TG 16:0_18:0_22:6

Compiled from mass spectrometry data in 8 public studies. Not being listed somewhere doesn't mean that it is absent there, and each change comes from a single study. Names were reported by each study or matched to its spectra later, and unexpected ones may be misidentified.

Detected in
* brain (Mus musculus)  2 studies
* kidney marrow (Danio rerio)  1 study
* PANC-1 cells (Homo sapiens)  1 study
* blood plasma (Mus musculus)  1 study
* colon (Mus musculus)  1 study
* retina (Mus musculus)  1 study
* liver (Mus musculus)  1 study

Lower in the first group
* high-fat diet vs control diet, in liver of male ICR mice: 2.3-fold (n=6)